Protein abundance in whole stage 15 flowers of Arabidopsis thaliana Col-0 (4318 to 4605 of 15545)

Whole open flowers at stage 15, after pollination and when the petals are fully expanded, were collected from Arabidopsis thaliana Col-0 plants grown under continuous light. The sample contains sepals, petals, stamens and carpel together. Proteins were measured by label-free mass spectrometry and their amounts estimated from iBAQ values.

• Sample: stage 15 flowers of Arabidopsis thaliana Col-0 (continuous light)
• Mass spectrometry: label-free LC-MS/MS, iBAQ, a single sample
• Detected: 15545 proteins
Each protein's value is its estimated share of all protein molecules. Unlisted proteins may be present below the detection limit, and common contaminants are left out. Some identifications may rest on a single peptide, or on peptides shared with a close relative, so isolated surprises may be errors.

Egg cell-secreted-like protein (At5g54062): 27 ppm; Probable prolyl 4-hydroxylase 7 (P4H7): 27 ppm; (thale cress) hypothetical protein (At2g27260): 27 ppm; Probable sulfate transporter 3.5 (SULTR3;5): 27 ppm; Phenylalanine ammonia-lyase 4 (PAL4): 27 ppm; Molybdopterin synthase catalytic subunit (MOCS2): 27 ppm; Fasciclin-like arabinogalactan protein 18 (FLA18): 27 ppm; Protein BOLA1, chloroplastic (BOLA1): 27 ppm; (thale cress) hypothetical protein (At2g25800): 27 ppm; Uncharacterized protein (At4g23885): 27 ppm; glucose-6-phosphate 1-epimerase (At4g23730): 27 ppm; RNA-binding (RRM/RBD/RNP motifs) family protein (At1g20880): 27 ppm; Soluble inorganic pyrophosphatase 4 (PPA4): 27 ppm.
Eukaryotic translation initiation factor 4B3 (EIF4B3): 27 ppm; Transmembrane emp24 domain-containing protein p24delta6 (At3g10780): 27 ppm; Mitochondrial ATP-independent inner membrane protease subunit 2 (IMP1B): 27 ppm; Germin-like protein subfamily 1 member 7 (At3g05950): 27 ppm; Extradiol ring-cleavage dioxygenase (LIGB): 27 ppm; Alkaline/neutral invertase E, chloroplastic (INVE): 27 ppm; Aerobic coproporphyrinogen-III oxidase (DUF1218) (At1g68220): 27 ppm; Expressed protein (At2g21960): 27 ppm; Uridylate kinase PUMPKIN, chloroplastic (PUMPKIN): 27 ppm; AT5G58740: 27 ppm; LIM domain-containing protein PLIM2b (PLIM2B): 27 ppm; External alternative NAD(P)H-ubiquinone oxidoreductase B1, mitochondrial (NDB1): 27 ppm; KDEL-tailed cysteine endopeptidase CEP2 (CEP2): 27 ppm.
Serine/arginine-rich splicing factor RS2Z32 (RS2Z32): 27 ppm; Eukaryotic translation initiation factor 4B1 (EIF4B1): 27 ppm; Protein PHLOEM PROTEIN 2-LIKE A8 (PP2A8): 27 ppm; Long-chain-alcohol oxidase FAO3 (FAO3): 27 ppm; Protein transport protein SEC23 A (SEC23A): 27 ppm; Thioredoxin-like fold domain-containing protein (At1g76020): 27 ppm; Chaperone protein dnaJ A6, chloroplastic (DJA6): 27 ppm; Protein FREE1 (FREE1): 27 ppm; N-terminal acetyltransferase B complex catalytic subunit NAA20 (NAA20): 27 ppm; NADH dehydrogenase [ubiquinone] 1 alpha subcomplex assembly factor 3 (At2g44525): 27 ppm; Peptide methionine sulfoxide reductase A1 (MSRA1): 26 ppm; Receptor-like kinase TMK3 (TMK3): 26 ppm; Peptide methionine sulfoxide reductase A5 (MSRA5): 26 ppm.
Translation elongation factor EF1B/ribosomal protein S6 family protein (At3g18760): 26 ppm; Large ribosomal subunit protein uL10c (At3g12370): 26 ppm; Outer envelope pore protein 21B, chloroplastic (OEP21B): 26 ppm; Nuclear transport factor 2 (NTF2) family protein (At1g71480): 26 ppm; Uncharacterized protein (At2g37400): 26 ppm; Ubiquitin-conjugating enzyme E2 6 (UBC6): 26 ppm; SART-1 family protein DOT2 (DOT2): 26 ppm; Calcium load-activated calcium channel (At5g06660): 26 ppm; Probably inactive leucine-rich repeat receptor-like protein kinase IMK2 (IMK2): 26 ppm; Phosphoglucan phosphatase LSF2, chloroplastic (LSF2): 26 ppm; AT5G56020: 26 ppm; RING-type E3 ubiquitin transferase (At3g61180): 26 ppm; Alpha/beta-Hydrolases superfamily protein (At4g17480): 26 ppm.
Carbon catabolite repressor protein 4 homolog 2 (CCR4-2): 26 ppm; ESP1: 26 ppm; DNA-directed RNA polymerases II, IV and V subunit 10 (NRPB10): 26 ppm; Mitochondrial glycoprotein family protein (At2g41600): 26 ppm; Plant cysteine oxidase 3 (PCO3): 26 ppm; Protein trichome birefringence-like 39 (TBL39): 26 ppm; Beta-glucosidase 26, peroxisomal (BGLU26): 26 ppm; Inositol polyphosphate multikinase alpha (IPK2a): 26 ppm; Pectin acetylesterase 8 (PAE8): 26 ppm; Plant intracellular Ras-group-related LRR protein 4 (PIRL4): 26 ppm; Ubiquitin carboxyl-terminal hydrolase 3 (UBP3): 26 ppm; AT5G37360: 26 ppm; Bifunctional riboflavin biosynthesis protein RIBA 1, chloroplastic (RIBA1): 26 ppm.
Tropinone reductase homolog At2g29360 (SDR): 26 ppm; Probable methyltransferase PMT25 (At2g34300): 26 ppm; Chloroplast processing peptidase (PLSP1): 26 ppm; Ribosome biogenesis protein WDR12 homolog (WDR12): 26 ppm; SWAP (Suppressor-of-White-APricot)/surp domain-containing protein (At1g14640): 26 ppm; Leucine-rich repeat protein 1 (LRR1): 26 ppm; (thale cress) hypothetical protein (At5g42770): 26 ppm; Uncharacterized protein At1g72480 (At1g72480): 26 ppm; Subtilisin-like protease SBT4.14 (SBT4.14): 26 ppm; DNA polymerase delta small subunit (POLD2): 26 ppm; GPN-loop GTPase 3 (At4g12790): 26 ppm; UDP-glycosyltransferase 74C1 (UGT74C1): 26 ppm; S-adenosylmethionine carrier 1, chloroplastic/mitochondrial (SAMC1): 26 ppm.
Uncharacterized protein At2g19340 (At2g19340): 26 ppm; Protein LPA2 (LPA2): 26 ppm; CYP94D2: 26 ppm; acylphosphatase (At5g03370): 26 ppm; Splicing factor 3B subunit 6-like protein (At5g12190): 26 ppm; AT5G42070: 26 ppm; DEAD-box ATP-dependent RNA helicase 46 (RH46): 26 ppm; Probable glutathione peroxidase 3, mitochondrial (GPX3): 26 ppm; Developmental protein SEPALLATA 3 (SEP3): 26 ppm; Small ribosomal subunit protein bS18c (At1g07210): 26 ppm; D-xylose-proton symporter-like 3, chloroplastic (At5g59250): 26 ppm; (thale cress) hypothetical protein (At3g52470): 26 ppm; Protein IQ-DOMAIN 2 (IQD2): 26 ppm.
Peptide deformylase 1B, chloroplastic/mitochondrial (PDF1B): 26 ppm; Transcription factor BIM2 (BIM2): 26 ppm; Inosine triphosphate pyrophosphatase (At4g13720): 26 ppm; Leucine-rich repeat (LRR) family protein (At3g15410): 26 ppm; Large ribosomal subunit protein uL23m (At4g39880): 26 ppm; Cytochrome P450 71B6 (CYP71B6): 26 ppm; Anthranilate synthase alpha subunit 1, chloroplastic (ASA1): 26 ppm; tRNA/rRNA methyltransferase SpoU type domain-containing protein (At4g15520): 26 ppm; Protein TIC 56, chloroplastic (TIC56): 26 ppm; S-adenosyl-L-methionine-dependent methyltransferases superfamily protein (At4g29590): 26 ppm; Small ribosomal subunit protein mS80 (rPPR6) (At3g02650): 26 ppm; Ferredoxin-thioredoxin reductase subunit A2, chloroplastic (FTRA2): 26 ppm; La-related protein 6B (LARP6B): 26 ppm.
Probable methyltransferase PMT9 (At5g14430): 26 ppm; PTI1-like tyrosine-protein kinase 1 (PTI11): 26 ppm; Immune-associated nucleotide-binding protein 9 (IAN9): 26 ppm; Ran-binding protein M homolog (RANBPM): 26 ppm; Eukaryotic translation initiation factor NCBP (NCBP): 26 ppm; Mitochondrial fission 1 protein A (FIS1A): 26 ppm; AT5G23760: 26 ppm; Exosome complex exonuclease RRP46 homolog (RRP46): 26 ppm; Peptidyl-prolyl cis-trans isomerase CYP26-2, chloroplastic (CYP26-2): 26 ppm; IMS import disulfide relay-system CHCH-CHCH-like Cx9C domain-containing protein (At1g47278): 26 ppm; Probable pectin methyltransferase QUA2 (QUA2): 26 ppm; ELF9: 26 ppm; ABC transporter D family member 1 (ABCD1): 26 ppm.
At1g78915 (At1g78915): 26 ppm; SPX domain-containing membrane protein At1g63010 (At1g63010): 26 ppm; Coatomer subunit beta-2 (At4g31490): 26 ppm; Putative vesicle-associated membrane protein 726 (VAMP726): 26 ppm; Conserved oligomeric Golgi complex subunit 4 (COG4): 26 ppm; Transcription factor STKL1 (STKL1): 26 ppm; Subtilisin-like protease SBT2.1 (SBT2.1): 26 ppm; Probable clathrin assembly protein At4g32285 (At4g32285): 26 ppm; Protein SWOLLEN 1 (SWO1): 26 ppm; CBL-interacting serine/threonine-protein kinase 26 (CIPK26): 26 ppm; Tryptophan synthase (At5g28237): 26 ppm; Protein PELPK1 (PELPK1): 26 ppm; Receptor protein kinase-like protein At4g34220 (At4g34220): 26 ppm.
Monothiol glutaredoxin-S14, chloroplastic (GRXS14): 26 ppm; Pentatricopeptide repeat-containing protein At1g80270, mitochondrial (At1g80270): 26 ppm; CYP96A4 (At5g52320): 26 ppm; Small ribosomal subunit protein eS17w (RPS17D): 26 ppm; Receptor protein kinase TMK1 (TMK1): 26 ppm; NADH dehydrogenase [ubiquinone] 1 beta subcomplex subunit 2 (At1g76200): 25 ppm; Probable polyamine oxidase 5 (PAO5): 25 ppm; Prefoldin subunit 5 (PFD5): 25 ppm; Zinc finger CCCH domain-containing protein 63 (ZFWD2): 25 ppm; Probable gamma-glutamyl hydrolase 3 (GGH3): 25 ppm; 7-hydroxymethyl chlorophyll a reductase, chloroplastic (HCAR): 25 ppm; Vesicle transport v-SNARE 11 (VTI11): 25 ppm; Glutathione S-transferase U26 (GSTU26): 25 ppm.
Probable Ufm1-specific protease (At3g48380): 25 ppm; Starch synthase 2, chloroplastic/amyloplastic (SS2): 25 ppm; Actin cross-linking protein (DUF569) (At1g59710): 25 ppm; Calponin-like domain protein (At1g20970): 25 ppm; AT5G43100: 25 ppm; Expressed protein (At2g36885): 25 ppm; Chitinase domain-containing protein 1 (At4g01040): 25 ppm; Anaerobic nitrite reductase AHB2 (AHB2): 25 ppm; Serine carboxypeptidase-like 46 (SCPL46): 25 ppm; Protein LURP-one-related 12 (At3g15810): 25 ppm; Auxin transport protein BIG (BIG): 25 ppm; Histone deacetylase 6 (HDA6): 25 ppm; (thale cress) hypothetical protein (At1g30300): 25 ppm.
(thale cress) hypothetical protein (At3g04500): 25 ppm; Probable protein phosphatase 2C 58 (At4g28400): 25 ppm; DNAJ heat shock N-terminal domain-containing protein (At1g18700): 25 ppm; Pentatricopeptide repeat-containing protein At3g49240, mitochondrial (EMB1796): 25 ppm; Pentatricopeptide repeat-containing protein At4g16390, chloroplastic (P67): 25 ppm; Cytochrome P450 98A3 (CYP98A3): 25 ppm; Secretory carrier-associated membrane protein 3 (SCAMP3): 25 ppm; Golgin candidate 5 (GC5): 25 ppm; Homeobox protein knotted-1-like 4 (KNAT4): 25 ppm; Thioredoxin H1 (TRX1): 25 ppm; BEACH domain-containing protein C2 (BCHC2): 25 ppm; Protein MITOFERRINLIKE 1, chloroplastic (MFL1): 25 ppm; Ribosome biogenesis protein NSA2 homolog (At5g06360): 25 ppm.
AT4g27020/F10M23_360 (At4g27020): 25 ppm; Transcriptional corepressor LEUNIG (LUG): 25 ppm; Dipeptide epimerase (At3g18270): 25 ppm; FHA domain-containing protein FHA2 (FHA2): 25 ppm; Alpha-1,2-mannosyltransferase ALG9 (ALG9): 25 ppm; Phosphoethanolamine N-methyltransferase 3 (NMT3): 25 ppm; Methyl-CpG-binding domain-containing protein 1 (MBD1): 25 ppm; 3-methyl-2-oxobutanoate hydroxymethyltransferase 1, mitochondrial (KPHMT1): 25 ppm; Transmembrane 9 superfamily member 4 (TMN4): 25 ppm; At5g13560 (At5g13560): 25 ppm; Vacuolar protein sorting-associated protein 41 homolog (VPS41): 25 ppm; Prolycopene isomerase, chloroplastic (CRTISO): 25 ppm; Fe2OG dioxygenase domain-containing protein (At5g51880): 25 ppm.
Shewanella-like protein phosphatase 2 (SLP2): 25 ppm; At2g03505 (At2g03505): 25 ppm; Nicastrin (At3g52640/At3g52650): 25 ppm; Glycerol-3-phosphate dehydrogenase [NAD(+)] GPDHC1, cytosolic (GPDHC1): 25 ppm; Xanthine dehydrogenase 1 (XDH1): 25 ppm; Putative lipid phosphate phosphatase 3, chloroplastic (LPP3): 25 ppm; Protein SCO1 homolog 1, mitochondrial (HCC1): 25 ppm; AT3g25550/MWL2_17 (At3g25545): 25 ppm; Nudix hydrolase 2 (NUDT2): 25 ppm; Mannosyl-oligosaccharide 1,2-alpha-mannosidase MNS3 (MNS3): 25 ppm; Small ribosomal subunit protein uS8my (RPS15AE): 25 ppm; Acyl-CoA-binding domain-containing protein 1 (ACBP1): 25 ppm; Probable galacturonosyltransferase 4 (GAUT4): 25 ppm.
Long chain base biosynthesis protein 2a (LCB2a): 25 ppm; Kinesin-like protein KIN-14A (KIN14A): 25 ppm; Uncharacterized protein At1g53645 (At1g53645): 25 ppm; TPR8 (At4g08320): 25 ppm; Vacuolar ATPase assembly integral membrane protein VMA21 homolog (At2g31710): 25 ppm; UPF0496 protein At3g28270 (At3g28270): 25 ppm; Photosynthetic NDH subunit of subcomplex B 1, chloroplastic (PNSB1): 25 ppm; Receptor-like protein kinase HERK 1 (HERK1): 25 ppm; Photosystem I assembly protein Ycf4 (ycf4): 25 ppm; ABC transporter G family member 32 (ABCG32): 25 ppm; 2-oxoisovalerate dehydrogenase subunit beta 1, mitochondrial (BCDH BETA1): 25 ppm; Polyadenylate-binding protein-interacting protein 11 (CID11): 25 ppm; MAP3K protein kinase-like protein (At3g19310): 25 ppm.
Flowering time control protein FY (FY): 25 ppm; Transcription factor MYB21 (MYB21): 25 ppm; Cellulose synthase-like protein E1 (CSLE1): 25 ppm; Protein DETOXIFICATION 35 (DTX35): 25 ppm; CHCH domain-containing protein (At4g23760): 25 ppm; Serine/threonine-protein kinase STY46 (STY46): 25 ppm; YTH domain-containing protein ECT1 (ECT1): 25 ppm; Aldo-keto reductase family 4 member C11 (AKR4C11): 25 ppm; Peroxisome biogenesis protein 5 (PEX5): 25 ppm; mRNA guanylyltransferase (At3g09100): 25 ppm; Protein DMP4 (DMP4): 25 ppm; RNA polymerase II transcriptional coactivator KELP (KELP): 25 ppm; (thale cress) hypothetical protein (At5g39590): 25 ppm.
Short-chain dehydrogenase/reductase 2b (SDR2b): 25 ppm; 2-oxoglutarate and iron-dependent oxygenase domain-containing protein CP2 (CP2): 25 ppm; Electron transporter, putative (DUF179) (At1g33780): 25 ppm; Expressed protein (At2g23120): 25 ppm; AT3g17900/MEB5_12 (At3g17900): 25 ppm; RNA-binding protein BRN1 (BRN1): 25 ppm; IAA-amino acid hydrolase ILR1-like 3 (ILL3): 25 ppm; Ras-related protein RABA5a (RABA5A): 25 ppm; Uncharacterized protein (At5g24460): 25 ppm; DNA-directed RNA polymerase II subunit 7 (NRPB7): 25 ppm; Dual specificity phosphatase Cdc25 (CDC25): 25 ppm; Zinc finger ZPR1-type domain-containing protein (At5g22480): 25 ppm; Alternative NAD(P)H-ubiquinone oxidoreductase C1, chloroplastic/mitochondrial (NDC1): 25 ppm.
AT5G42000: 25 ppm; Sugar transporter ERD6-like 4 (At1g19450): 25 ppm; Omega-6 fatty acid desaturase, chloroplastic (FAD6): 25 ppm; At3g16760 (At3g16760): 25 ppm; Glucose-6-phosphate 1-dehydrogenase 2, chloroplastic (G6PD2): 25 ppm; Mechanosensitive ion channel protein 1, mitochondrial (MSL1): 25 ppm; Replication protein A 14 kDa subunit A (RPA3A): 25 ppm; Uncharacterized protein At5g14720 (At5g14720): 25 ppm; N-(5'-phosphoribosyl)anthranilate isomerase 2, chloroplastic (PAI2): 25 ppm; Glutathione S-transferase U27 (GSTU27): 24 ppm; Pre-mRNA-processing protein 40A (PRP40A): 24 ppm; TPR1: 24 ppm; Protein ROOT HAIR DEFECTIVE 3 homolog 2 (At5g45160): 24 ppm.
COBRA-like protein 7 (COBL7): 24 ppm; Uncharacterized protein At2g26210 (At2g26210): 24 ppm; Probable plastid-lipid-associated protein 8, chloroplastic (PAP8): 24 ppm; At4g01410 (At4g01410): 24 ppm; T1N6.14 protein (At1g01730): 24 ppm; Inosine-5'-monophosphate dehydrogenase 1 (IMPDH): 24 ppm; Stress-response A/B barrel domain-containing protein DABB1 (DABB1): 24 ppm; 2Fe-2S ferredoxin-type domain-containing protein (At4g32590): 24 ppm; 1-deoxy-D-xylulose-5-phosphate synthase, chloroplastic (DXS): 24 ppm; Protein YIP4b (YIP4B): 24 ppm; Serine/threonine-protein phosphatase PP2A-3 catalytic subunit (PP2A3): 24 ppm; Uncharacterized protein (At5g12240): 24 ppm; DEAD-box ATP-dependent RNA helicase 40 (RH40): 24 ppm.
Probable ethanolamine kinase (EMB1187): 24 ppm; Transmembrane 9 superfamily member 6 (TMN6): 24 ppm; Accelerated cell death 11 (ACD11): 24 ppm; Glutaredoxin-C3 (GRXC3): 24 ppm; Ras-related protein RABA1f (RABA1F): 24 ppm; Sialyltransferase-like protein 2 (SIA2): 24 ppm; Glycosyltransferase (At3g24040): 24 ppm; Oxidoreductase/transition metal ion-binding protein (At5g52410): 24 ppm; Probable metal-nicotianamine transporter YSL6 (YSL6): 24 ppm; Small ribosomal subunit protein mS35 mitochondrial conserved domain-containing protein (At3g18240): 24 ppm; Probable 3-hydroxyisobutyrate dehydrogenase, mitochondrial (At4g20930): 24 ppm; Uncharacterized protein AT4g09520 (At4g09520): 24 ppm; Peroxisomal and mitochondrial division factor 1 (PMD1): 24 ppm.
Exocyst complex component EXO70A1 (EXO70A1): 24 ppm; Protein TRACHEARY ELEMENT DIFFERENTIATION-RELATED 7 (TED7): 24 ppm; Serine/threonine protein phosphatase 2A 59 kDa regulatory subunit B' gamma isoform (B'GAMMA): 24 ppm; Glycosyl hydrolase family protein (At3g47000): 24 ppm; Subtilisin-like protease SBT1.1 (SBTI1.1): 24 ppm; Pumilio homolog 2 (APUM2): 24 ppm; Probable methyltransferase PMT7 (At5g04060): 24 ppm; Ferredoxin-like protein (At1g02180): 24 ppm; DEAD-box ATP-dependent RNA helicase 35 (RH35): 24 ppm; GDSL esterase/lipase 7 (GLIP7): 24 ppm; Large ribosomal subunit protein uL4m (At2g20060): 24 ppm; O-fucosyltransferase 1 (OFUT1): 24 ppm; Chromatin remodeling protein SHL (SHL): 24 ppm.
SUMO-activating enzyme subunit 2 (SAE2): 24 ppm; Protein CROWDED NUCLEI 3 (CRWN3): 24 ppm.